Metabolites in the low-molecular-weight fraction of Enterobacter ludwigii culture supernatant (positive-ion LC-MS)

Enterobacter ludwigii, a Gram-negative enterobacterium isolated from the mouse gut, was cultured in brain heart infusion broth, and the sub-3 kDa fraction of the cell-free supernatant was freeze-dried and profiled by untargeted LC-MS. The study proposes that choline from this bacterium acts on dendritic cells through the α7 nicotinic acetylcholine receptor to promote regulatory T cells and ease colitis.

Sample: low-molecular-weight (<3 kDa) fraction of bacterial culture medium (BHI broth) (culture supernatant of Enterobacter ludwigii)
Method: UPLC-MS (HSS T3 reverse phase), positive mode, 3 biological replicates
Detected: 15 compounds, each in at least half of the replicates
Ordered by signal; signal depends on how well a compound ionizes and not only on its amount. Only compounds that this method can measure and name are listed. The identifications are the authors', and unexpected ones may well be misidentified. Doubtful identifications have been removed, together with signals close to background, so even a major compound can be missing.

Choline; Glycerophosphocholine; Carnitine; Phenylalanine; Pyroglutamic acid; Arginine; Isoleucine; Tryptophan; Lysine; Tyrosine; Methionine; Hypoxanthine; Cytosine; LPC 16:0.
Agmatine.

Choline leads the list, followed by glycerophosphocholine, carnitine and free amino acids. These are also standard ingredients of the broth, so their presence here does not on its own show production by the bacterium.